Propyl 4-hydroxybenzoate sulfate

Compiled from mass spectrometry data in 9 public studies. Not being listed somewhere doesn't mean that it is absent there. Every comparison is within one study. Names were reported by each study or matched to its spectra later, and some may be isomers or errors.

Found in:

- blood plasma (Homo sapiens) | 4 studies
- blood serum (Homo sapiens) | 4 studies
- urine (Homo sapiens) | 2 studies